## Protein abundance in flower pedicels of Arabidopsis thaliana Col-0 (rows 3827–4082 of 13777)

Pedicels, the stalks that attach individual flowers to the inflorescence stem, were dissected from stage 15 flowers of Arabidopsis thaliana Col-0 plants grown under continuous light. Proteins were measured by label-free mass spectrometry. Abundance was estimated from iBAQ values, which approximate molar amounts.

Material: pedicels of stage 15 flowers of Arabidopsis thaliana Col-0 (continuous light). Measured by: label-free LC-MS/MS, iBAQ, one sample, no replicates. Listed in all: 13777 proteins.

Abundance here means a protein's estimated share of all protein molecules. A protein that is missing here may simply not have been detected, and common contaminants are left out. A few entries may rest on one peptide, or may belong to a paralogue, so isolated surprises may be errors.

3827. At5g46620 ((thale cress) hypothetical protein) [24 ppm]
3828. PTAC3 [24 ppm]
3829. RPS12 (Small ribosomal subunit protein uS12m) [24 ppm]
3830. At5g44710 (Small ribosomal subunit protein mS33) [24 ppm]
3831. RIBA2 (Monofunctional riboflavin biosynthesis protein RIBA 2, chloroplastic) [24 ppm]
3832. At4g32285 (Probable clathrin assembly protein At4g32285) [24 ppm]
3833. At1g72880 (AT1G72880 protein) [24 ppm]
3834. At1g77540 (Acetyltransferase At1g77540) [24 ppm]
3835. At3g20800 (Cell differentiation protein RCD1 homolog) [24 ppm]
3836. CSLE1 (Cellulose synthase-like protein E1) [24 ppm]
3837. NRPB1 (DNA-directed RNA polymerase II subunit RPB1) [24 ppm]
3838. At3g26380 (Alpha-galactosidase) [24 ppm]
3839. At1g76050 (RNA pseudouridine synthase 2, chloroplastic) [24 ppm]
3840. LUT2 (Lycopene epsilon cyclase, chloroplastic) [24 ppm]
3841. TMK1 (Receptor protein kinase TMK1) [24 ppm]
3842. EPSIN2 (Clathrin interactor EPSIN 2) [24 ppm]
3843. EXO84B (Exocyst complex component EXO84B) [24 ppm]
3844. 2ODDC23.1 (Homoarginine-6-hydroxylase 2-ODD-C23.1) [24 ppm]
3845. At2g47850 (Zinc finger CCCH domain-containing protein 32) [24 ppm]
3846. MRL1 (Pentatricopeptide repeat-containing protein MRL1, chloroplastic) [24 ppm]
3847. ACA2 (Calcium-transporting ATPase 2, plasma membrane-type) [24 ppm]
3848. RPS9C (Small ribosomal subunit protein uS4y) [24 ppm]
3849. ELI5 (Phenylacetaldehyde synthase) [24 ppm]
3850. At1g77122 (At1g77122) [24 ppm]
3851. At5g14170 (SWI/SNF complex component SNF12 homolog) [24 ppm]
3852. AAE17 (Probable acyl-activating enzyme 17, peroxisomal) [24 ppm]
3853. LPR2 (Multicopper oxidase LPR2) [24 ppm]
3854. At1g47278 (IMS import disulfide relay-system CHCH-CHCH-like Cx9C domain-containing protein) [24 ppm]
3855. At5g03905 (Iron-sulfur assembly protein IscA-like 2, mitochondrial) [24 ppm]
3856. CYSTM8 (Protein CYSTEINE-RICH TRANSMEMBRANE MODULE 8) [24 ppm]
3857. LTPG14 (Non-specific lipid transfer protein GPI-anchored 14) [24 ppm]
3858. AIG2C (Protein AIG2 C) [24 ppm]
3859. PPA3 (Soluble inorganic pyrophosphatase 3) [24 ppm]
3860. At4g38930 (Ubiquitin fusion degradation UFD1 family protein) [24 ppm]
3861. AL4 (PHD finger protein ALFIN-LIKE 4) [24 ppm]
3862. VCL1 (Protein VACUOLELESS1) [24 ppm]
3863. At3g18940 (Uncharacterized protein At3g18940) [24 ppm]
3864. ABCB25 (ABC transporter B family member 25, mitochondrial) [24 ppm]
3865. SMU1 (Suppressor of mec-8 and unc-52 protein homolog 1) [24 ppm]
3866. FKBP18 (Peptidyl-prolyl cis-trans isomerase FKBP18, chloroplastic) [24 ppm]
3867. ALAAT2 (Alanine aminotransferase 2, mitochondrial) [24 ppm]
3868. At1g69340 ((thale cress) hypothetical protein) [24 ppm]
3869. At1g80500 (Trafficking protein particle complex subunit 2) [24 ppm]
3870. At5g14240 (Uncharacterized protein At5g14240) [24 ppm]
3871. At1g56423 (Uncharacterized protein) [24 ppm]
3872. At4g01037 (Protein WHAT'S THIS FACTOR 1 homolog, chloroplastic) [24 ppm]
3873. PGLP2 (Phosphoglycolate phosphatase 2) [24 ppm]
3874. TAF15B (Transcription initiation factor TFIID subunit 15b) [24 ppm]
3875. At3g22290 (Endoplasmic reticulum vesicle transporter protein) [24 ppm]
3876. At4g36680 (Small ribosomal subunit protein mL103 (rPPR7)) [24 ppm]
3877. PBC2 (Proteasome subunit beta type-3-B) [24 ppm]
3878. At1g04290 ((thale cress) hypothetical protein) [24 ppm]
3879. TPC1 (Two pore calcium channel protein 1) [24 ppm]
3880. At2g37870 (Bifunctional inhibitor/plant lipid transfer protein/seed storage helical domain-containing protein) [24 ppm]
3881. RCE1 (NEDD8-conjugating enzyme Ubc12) [24 ppm]
3882. At4g33480 (At4g33480) [24 ppm]
3883. NUP62 (Nuclear pore complex protein NUP62) [24 ppm]
3884. At4g29490 (Xaa-Pro dipeptidase) [24 ppm]
3885. ACA1 (Calcium-transporting ATPase 1) [24 ppm]
3886. CDKF-1 (Cyclin-dependent kinase F-1) [24 ppm]
3887. EBS (Chromatin remodeling protein EBS) [24 ppm]
3888. RPS10 (Small ribosomal subunit protein uS10m) [24 ppm]
3889. SCPL40 (Serine carboxypeptidase-like 40) [24 ppm]
3890. At2g30880 (Uncharacterized protein At2g30880) [24 ppm]
3891. At2g37230 (Large ribosomal subunit protein mL102 (rPPR5)) [24 ppm]
3892. RPS21B (Small ribosomal subunit protein eS21z) [24 ppm]
3893. FIS1A (Mitochondrial fission 1 protein A) [24 ppm]
3894. ICR3 (Interactor of constitutive active ROPs 3) [24 ppm]
3895. ACLA-2 (ATP-citrate synthase alpha chain protein 2) [24 ppm]
3896. ABCG12 (ABC transporter G family member 12) [24 ppm]
3897. GSTU18 (Glutathione S-transferase U18) [24 ppm]
3898. At4g19880 (Uncharacterized protein At4g19880) [24 ppm]
3899. CSN6B (COP9 signalosome complex subunit 6b) [24 ppm]
3900. At2g46780 (RRM domain-containing protein) [24 ppm]
3901. DGAT2 (Diacylglycerol O-acyltransferase 2) [24 ppm]
3902. FMOGS-OX2 (Flavin-containing monooxygenase FMO GS-OX2) [24 ppm]
3903. At1g65230 (Transmembrane protein, putative (DUF2358)) [24 ppm]
3904. PLA2-ALPHA (Phospholipase A2-alpha) [24 ppm]
3905. At5g06480 (At5g06480) [24 ppm]
3906. CTPA2 (Carboxyl-terminal-processing peptidase 2, chloroplastic) [24 ppm]
3907. GPX3 (Probable glutathione peroxidase 3, mitochondrial) [24 ppm]
3908. EHD1 (EH domain-containing protein 1) [23 ppm]
3909. URH1 (Uridine nucleosidase 1) [23 ppm]
3910. AT5G55210 [23 ppm]
3911. 4CL3 (4-coumarate--CoA ligase 3) [23 ppm]
3912. At1g23180 (ARM repeat superfamily protein) [23 ppm]
3913. UBC6 (Ubiquitin-conjugating enzyme E2 6) [23 ppm]
3914. OEP21A (Outer envelope pore protein 21A, chloroplastic) [23 ppm]
3915. SSL7 (Protein STRICTOSIDINE SYNTHASE-LIKE 7) [23 ppm]
3916. ORP3B (Oxysterol-binding protein-related protein 3B) [23 ppm]
3917. At2g31060 (Putative GTP-binding protein) [23 ppm]
3918. At5g49350 (At5g49350) [23 ppm]
3919. RABC2A (Ras-related protein RABC2a) [23 ppm]
3920. CLPS3 (Protein CLP1 homolog) [23 ppm]
3921. HIR4 (Hypersensitive-induced response protein 4) [23 ppm]
3922. EXPA15 (Expansin-A15) [23 ppm]
3923. At4g33400 (Dem-like protein) [23 ppm]
3924. At3g04650 (AT3g04650/F7O18_13) [23 ppm]
3925. At4g29870 (At4g29870) [23 ppm]
3926. CSU1 (E3 ubiquitin-protein ligase CSU1) [23 ppm]
3927. At5g57120 (Srp40 C-terminal domain-containing protein) [23 ppm]
3928. At1g10580 (Pre-mRNA-processing factor 17) [23 ppm]
3929. At5g20970 (HSP20-like chaperones superfamily protein) [23 ppm]
3930. At5g13200 (GEM-like protein 5) [23 ppm]
3931. At1g28680 ((thale cress) hypothetical protein) [23 ppm]
3932. EIF(ISO)4G2 (Eukaryotic translation initiation factor isoform 4G-2) [23 ppm]
3933. AT5G08570 [23 ppm]
3934. SAT3 (Serine acetyltransferase 3, mitochondrial) [23 ppm]
3935. IPK2b (Inositol polyphosphate multikinase beta) [23 ppm]
3936. At5g35180 (ENHANCED DISEASE RESISTANCE protein (DUF1336)) [23 ppm]
3937. LRS1 [23 ppm]
3938. GIP1 (GBF-interacting protein 1) [23 ppm]
3939. At1g33470 (RNA-binding (RRM/RBD/RNP motifs) family protein) [23 ppm]
3940. At5g11330 (FAD-binding domain-containing protein) [23 ppm]
3941. At3g27200 (At3g27200) [23 ppm]
3942. HSP90-3 (Heat shock protein 90-3) [23 ppm]
3943. At1g03900 (Uncharacterized protein At1g03900) [23 ppm]
3944. ORP4B (Oxysterol-binding protein-related protein 4B) [23 ppm]
3945. COX17-2 (Cytochrome c oxidase copper chaperone 2) [23 ppm]
3946. IPUT1 (Inositol phosphorylceramide glucuronosyltransferase 1) [23 ppm]
3947. NUA (Nuclear-pore anchor) [23 ppm]
3948. RABD1 (Ras-related protein RABD1) [23 ppm]
3949. PDS5C (Sister chromatid cohesion protein PDS5 homolog C) [23 ppm]
3950. At3g17770 (At3g17770) [23 ppm]
3951. DGAT3 (Diacylglycerol O-acyltransferase 3) [23 ppm]
3952. At5g41050 ((thale cress) hypothetical protein) [23 ppm]
3953. VPS24-1 (Vacuolar protein sorting-associated protein 24 homolog 1) [23 ppm]
3954. RH35 (DEAD-box ATP-dependent RNA helicase 35) [23 ppm]
3955. At3g18240 (Small ribosomal subunit protein mS35 mitochondrial conserved domain-containing protein) [23 ppm]
3956. SSL9 (Protein STRICTOSIDINE SYNTHASE-LIKE 9) [23 ppm]
3957. FTSH12 (ATP-dependent zinc metalloprotease FTSH 12, chloroplastic) [23 ppm]
3958. PFK6 (ATP-dependent 6-phosphofructokinase 6) [23 ppm]
3959. BIO2 (Biotin synthase, mitochondrial) [23 ppm]
3960. At2g03640 (At2g03640) [23 ppm]
3961. CENH3 (Histone H3-like centromeric protein CENH3) [23 ppm]
3962. At2g37470 (Histone H2B.4) [23 ppm]
3963. HDA14 (Histone deacetylase 14, chloroplastic) [23 ppm]
3964. TTG1 (Protein TRANSPARENT TESTA GLABRA 1) [23 ppm]
3965. IRX12 (Laccase-4) [23 ppm]
3966. PME51 (Probable pectinesterase/pectinesterase inhibitor 51) [23 ppm]
3967. At4g27390 (Uncharacterized protein AT4g27390) [23 ppm]
3968. STY17 (Serine/threonine-protein kinase STY17) [23 ppm]
3969. PFP-BETA2 (Pyrophosphate--fructose 6-phosphate 1-phosphotransferase subunit beta 2) [23 ppm]
3970. RABD2A (Ras-related protein RABD2a) [23 ppm]
3971. PDE338 (Protein PIGMENT DEFECTIVE 338, chloroplastic) [23 ppm]
3972. SEC23E (Protein transport protein SEC23 E) [23 ppm]
3973. At1g43900 (Probable protein phosphatase 2C 11) [23 ppm]
3974. EFTS (Elongation factor Ts, mitochondrial) [23 ppm]
3975. TMN4 (Transmembrane 9 superfamily member 4) [23 ppm]
3976. TH2 (Bifunctional TH2 protein, mitochondrial) [23 ppm]
3977. At3g45770 (Enoyl-[acyl-carrier-protein] reductase, mitochondrial) [23 ppm]
3978. GASA10 (Gibberellin-regulated protein 10) [23 ppm]
3979. ACA11 (Putative calcium-transporting ATPase 11, plasma membrane-type) [23 ppm]
3980. UGD1 (UDP-glucose 6-dehydrogenase 1) [23 ppm]
3981. REP (Rab escort protein 1) [23 ppm]
3982. At3g03330 (AT3g03330/T21P5_25) [23 ppm]
3983. At5g27670 (Probable histone H2A.5) [23 ppm]
3984. HTD1 (Protein HEAT STRESS TOLERANT DWD 1) [23 ppm]
3985. At4g31210 (DNA topoisomerase) [23 ppm]
3986. MAP65-2 (65-kDa microtubule-associated protein 2) [23 ppm]
3987. At3g21215 (RRM domain-containing protein) [23 ppm]
3988. At4g22285 (Ubiquitin C-terminal hydrolases superfamily protein) [23 ppm]
3989. BRN1 (RNA-binding protein BRN1) [23 ppm]
3990. PEX11C (Peroxisomal membrane protein 11C) [23 ppm]
3991. At4g04320 (Malonyl-CoA decarboxylase family protein) [23 ppm]
3992. I-2 (Protein phosphatase inhibitor 2) [23 ppm]
3993. At1g16810 ((thale cress) hypothetical protein) [23 ppm]
3994. ILR1 (IAA-amino acid hydrolase ILR1) [23 ppm]
3995. ERF1-1 (Eukaryotic peptide chain release factor subunit 1-1) [23 ppm]
3996. COG7 (Conserved oligomeric Golgi complex subunit 7) [23 ppm]
3997. REM1.4 (Remorin 1.4) [23 ppm]
3998. At5g11500 (NFACT RNA-binding domain-containing protein) [23 ppm]
3999. RAD23B (Ubiquitin receptor RAD23b) [23 ppm]
4000. At3g19990 (Uncharacterized protein At3g19990) [23 ppm]
4001. At1g05835 (Uncharacterized protein At1g05835) [23 ppm]
4002. CBSCBSPB3 (CBS domain-containing protein CBSCBSPB3) [23 ppm]
4003. DBR1 (Lariat debranching enzyme) [23 ppm]
4004. At3g46100 (Histidine--tRNA ligase, chloroplastic/mitochondrial) [23 ppm]
4005. emb1129 [23 ppm]
4006. At1g06960 (U2 small nuclear ribonucleoprotein B'' 2) [23 ppm]
4007. At1g05320 (Uncharacterized protein At1g05320) [23 ppm]
4008. MVD2 (Diphosphomevalonate decarboxylase MVD2, peroxisomal) [23 ppm]
4009. TPK1 (Thiamine pyrophosphokinase 1) [23 ppm]
4010. At2g24280 (Alpha/beta-Hydrolases superfamily protein) [23 ppm]
4011. GET3D (ATPase GET3D, chloroplastic) [23 ppm]
4012. FEY (Dehydrogenase/reductase SDR family member FEY) [23 ppm]
4013. NHL12 (NDR1/HIN1-like protein 12) [23 ppm]
4014. At5g48440 (FAD-dependent oxidoreductase domain-containing protein 1) [23 ppm]
4015. LPCAT1 (Lysophospholipid acyltransferase 1) [22 ppm]
4016. FPS2 (Farnesyl pyrophosphate synthase 2) [22 ppm]
4017. CDC48B (Cell division control protein 48 homolog B) [22 ppm]
4018. CRR6 (Protein CHLORORESPIRATORY REDUCTION 6, chloroplastic) [22 ppm]
4019. COG3 (Conserved oligomeric Golgi complex subunit 3) [22 ppm]
4020. At5g66290 (BLOC-1-related complex subunit 5) [22 ppm]
4021. At3g23620 (Ribosome production factor 2 homolog) [22 ppm]
4022. UGT84A3 (UDP-glycosyltransferase 84A3) [22 ppm]
4023. At1g60770 (Large ribosomal subunit protein mL101 (rPPR4)) [22 ppm]
4024. RABE1A (Ras-related protein RABE1a) [22 ppm]
4025. TED7 (Protein TRACHEARY ELEMENT DIFFERENTIATION-RELATED 7) [22 ppm]
4026. AT3G59820 [22 ppm]
4027. At5g16060 (COX assembly mitochondrial protein) [22 ppm]
4028. NFYB1 (Nuclear transcription factor Y subunit B-1) [22 ppm]
4029. At4g18596 (Pollen-specific protein-like At4g18596) [22 ppm]
4030. At5g63440 (UPF0235 protein At5g63440) [22 ppm]
4031. LRR1 (Leucine-rich repeat protein 1) [22 ppm]
4032. At1g07450 (Tropinone reductase homolog At1g07450) [22 ppm]
4033. SQS1 (Squalene synthase 1) [22 ppm]
4034. RLPH2 (Tyrosine-protein phosphatase RLPH2) [22 ppm]
4035. At4g36945 (PI-PLC X domain-containing protein At5g67130) [22 ppm]
4036. OFUT14 (O-fucosyltransferase 14) [22 ppm]
4037. RABA5A (Ras-related protein RABA5a) [22 ppm]
4038. RPL21M (Large ribosomal subunit protein bL21m) [22 ppm]
4039. WDL4 (Protein WVD2-like 4) [22 ppm]
4040. RNC1 (Ribonuclease III domain-containing protein RNC1, chloroplastic) [22 ppm]
4041. VAC14 (Protein VAC14 homolog) [22 ppm]
4042. LHCA5 (Photosystem I chlorophyll a/b-binding protein 5, chloroplastic) [22 ppm]
4043. RPL10A (Large ribosomal subunit protein uL16z) [22 ppm]
4044. At1g80270 (Pentatricopeptide repeat-containing protein At1g80270, mitochondrial) [22 ppm]
4045. CBSDUF1 (DUF21 domain-containing protein At4g14240) [22 ppm]
4046. At2g20060 (Large ribosomal subunit protein uL4m) [22 ppm]
4047. At2g16460 (Uncharacterized protein) [22 ppm]
4048. FIP37 (FKBP12-interacting protein of 37 kDa) [22 ppm]
4049. DGD2 (Digalactosyldiacylglycerol synthase 2, chloroplastic) [22 ppm]
4050. At2g20330 (At2g20330/F11A3.12) [22 ppm]
4051. At4g24090 (Uncharacterized protein AT4g24090) [22 ppm]
4052. CYP89A9 (Cytochrome P450 89A9) [22 ppm]
4053. LYM3 (LysM domain-containing GPI-anchored protein 3) [22 ppm]
4054. At4g30620 (Nucleoid-associated protein At4g30620, chloroplastic) [22 ppm]
4055. At1g53760 ((thale cress) hypothetical protein) [22 ppm]
4056. At4g08310 (AT4G08310 protein) [22 ppm]
4057. At5g17670 (GPI inositol-deacylase) [22 ppm]
4058. HMGB2 (High mobility group B protein 2) [22 ppm]
4059. FLAP1 (FLUCTUATING-LIGHT-ACCLIMATION protein 1, chloroplastic) [22 ppm]
4060. BHP (Serine/threonine-protein kinase 12) [22 ppm]
4061. At1g07470 (Uncharacterized protein) [22 ppm]
4062. GTL1 (Trihelix transcription factor GTL1) [22 ppm]
4063. TRS130 (Trafficking protein particle complex II-specific subunit 130 homolog) [22 ppm]
4064. At5g01390 (J domain-containing protein) [22 ppm]
4065. ASE1 (Amidophosphoribosyltransferase 1, chloroplastic) [22 ppm]
4066. ACL5 (Thermospermine synthase ACAULIS5) [22 ppm]
4067. SNAT2 (GCN5-related N-acetyltransferase 1, chloroplastic) [22 ppm]
4068. CALS10 (Callose synthase 10) [22 ppm]
4069. BIM2 (Transcription factor BIM2) [22 ppm]
4070. AT2G34510 [22 ppm]
4071. At4g26910 (Dihydrolipoyllysine-residue succinyltransferase component of 2-oxoglutarate dehydrogenase complex 2, mitochondrial) [22 ppm]
4072. PCNA2 (Proliferating cell nuclear antigen 2) [22 ppm]
4073. DLD (D-lactate dehydrogenase [cytochrome], mitochondrial) [22 ppm]
4074. FYPP1 (Phytochrome-associated serine/threonine-protein phosphatase 1) [22 ppm]
4075. COG2 (Conserved oligomeric Golgi complex subunit 2) [22 ppm]
4076. At5g64090 (Hyccin) [22 ppm]
4077. At3g16190 (Probable inactive nicotinamidase At3g16190) [22 ppm]
4078. HIPP26 (Heavy metal-associated isoprenylated plant protein 26) [22 ppm]
4079. ML5 (Protein MEI2-like 5) [22 ppm]
4080. MTACP1 (Acyl carrier protein 1, mitochondrial) [22 ppm]
4081. At3g08780 (AT3g08780/F17O14_25) [22 ppm]
4082. At3g12760 (Defective in cullin neddylation protein) [22 ppm]